**Mouse quadriceps muscle 30 minutes after an intraperitoneal glucose bolus versus the overnight-fasted state**

Male C57BL/6NTac mice on regular drinking water were fasted overnight. Some were then injected with glucose (2 g/kg) and had their quadriceps muscle freeze-clamped 30 minutes later, while others had it collected in the fasted state without injection. The comparison shows how muscle metabolites respond to a sudden rise in blood glucose and the insulin release it triggers.

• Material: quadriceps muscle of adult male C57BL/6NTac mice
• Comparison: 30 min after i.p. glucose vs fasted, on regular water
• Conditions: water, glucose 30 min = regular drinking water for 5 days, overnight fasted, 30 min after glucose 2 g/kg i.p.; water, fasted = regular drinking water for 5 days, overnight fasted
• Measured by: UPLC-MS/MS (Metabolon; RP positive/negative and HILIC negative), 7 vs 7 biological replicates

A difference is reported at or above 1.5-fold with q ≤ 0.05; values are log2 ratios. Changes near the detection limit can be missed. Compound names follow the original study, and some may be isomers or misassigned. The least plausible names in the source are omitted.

Of 580 compounds compared, 9 were higher and 5 lower in “water, glucose 30 min” than in “water, fasted”.

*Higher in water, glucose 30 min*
3-Phosphoglyceric acid: +7.1, q=0.02; Corticosterone: +2.1, q=0.003; CAR 22:4 (tentative): +1.2, q=0.04; CAR 22:5 (tentative): +1.1, q=0.03; 3-Ureidopropionic acid: +1.0, q=0.03; 5-Methylthioribose: +1.0, q=0.04; Glucose: +0.9, q=0.003; 1-Methyl-4-imidazoleacetic acid: +0.9, q=0.04; Tiglylcarnitine: +0.8, q=0.04.

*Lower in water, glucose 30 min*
3-Hydroxybutyric acid: -1.6, q=0.0004; 1-Carboxyethylisoleucine: -1.2, q=0.04; 1-Carboxyethylleucine: -1.1, q=0.003; Isoleucine: -0.7, q=0.004; Leucine: -0.7, q=0.01.

Glucose and the glycolytic intermediate 3-phosphoglycerate rise, consistent with increased glucose uptake and breakdown in muscle. The ketone body 3-hydroxybutyrate, leucine, isoleucine and their carboxyethyl conjugates fall, as expected when insulin suppresses ketogenesis and lowers circulating branched-chain amino acids. The rise in corticosterone may partly reflect handling and injection stress, not glucose itself.